Metabolites of human red blood cells compared with plasma after an overnight fast

Venous blood from healthy young volunteers, drawn after about 10 hours without food, was split by gentle centrifugation into plasma and red blood cells. Each part was quenched at once in cold methanol. The two fractions from the same draws are compared, red cells against plasma, by hydrophilic interaction LC-MS in negative ion mode.

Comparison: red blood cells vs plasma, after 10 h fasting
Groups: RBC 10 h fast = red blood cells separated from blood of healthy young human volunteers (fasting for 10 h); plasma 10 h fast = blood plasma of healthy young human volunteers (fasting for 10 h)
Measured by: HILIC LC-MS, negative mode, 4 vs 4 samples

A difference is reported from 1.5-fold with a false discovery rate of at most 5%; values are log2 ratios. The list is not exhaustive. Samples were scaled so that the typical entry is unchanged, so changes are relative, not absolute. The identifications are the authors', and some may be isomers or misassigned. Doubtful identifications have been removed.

Of 82 compounds compared, 29 were higher and 12 lower in “RBC 10 h fast” than in “plasma 10 h fast”.

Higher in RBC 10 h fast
Diphosphoglyceric acid | +11.2, 4/4 agree
Glutathione disulfide | +9.7, 4/4 agree
NADP+ | +9.0, 4/4 agree
Ophthalmic acid | +7.6, 4/4 agree
Ergothioneine | +6.9, 4/4 agree
IMP | +6.7, 4/4 agree
NAD+ | +6.6, 4/4 agree
ATP | +5.7, 4/4 agree
GTP | +5.3, 4/4 agree
2-Aminobutyric acid | +5.2, 4/4 agree
AMP | +4.9, 4/4 agree
Nicotinamide | +4.8, 4/4 agree
GDP | +4.8, 4/4 agree
GDP-glucose | +4.5, 4/4 agree
UDP-glucose | +4.5, 4/4 agree
Pentose phosphate | +3.9, 4/4 agree
Glucose 6-phosphate | +3.7, 4/4 agree
Creatine | +3.5, 4/4 agree
UDP-glucuronic acid | +3.5, 4/4 agree
Aspartic acid | +3.5, 4/4 agree
Gluconic acid | +3.4, 4/4 agree
UMP | +2.9, 4/4 agree
UDP-N-acetylglucosamine | +2.2, 4/4 agree
Malic acid | +1.5, 4/4 agree
Sedoheptulose 7-phosphate | +1.4, 4/4 agree
Glutamic acid | +1.4, 4/4 agree
Glycerophosphoric acid | +0.9, 4/4 agree
Pantothenic acid | +0.9, 4/4 agree
Citramalic acid | +0.8, 4/4 agree

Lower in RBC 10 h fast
3-Hydroxybutyric acid | -2.3, 4/4 agree
Citric acid | -1.3, 4/4 agree
CDP-ethanolamine | -1.3, 4/4 agree
Indoxyl sulfate | -1.1, 4/4 agree
CDP-choline | -1.0, 4/4 agree
Arginine | -0.9, 4/4 agree
Glycochenodeoxycholic acid | -0.8, 4/4 agree
Ketoleucine | -0.8, 4/4 agree
Succinic acid | -0.8, 4/4 agree
Tryptophan | -0.7, 4/4 agree
2-Oxoglutaric acid | -0.6, 4/4 agree
Taurine | -0.6, 4/4 agree

The compounds most enriched in red cells include 2,3-bisphosphoglycerate, which regulates the oxygen affinity of haemoglobin, and glutathione disulfide, NADP+, ophthalmic acid and ergothioneine. Nucleotides such as ATP, GTP, IMP and AMP, and sugar phosphates and nucleotide sugars such as glucose 6-phosphate and UDP-glucose, are also much higher in red cells. On the plasma side are circulating compounds such as 3-hydroxybutyrate, citrate, indoxyl sulfate and a conjugated bile acid.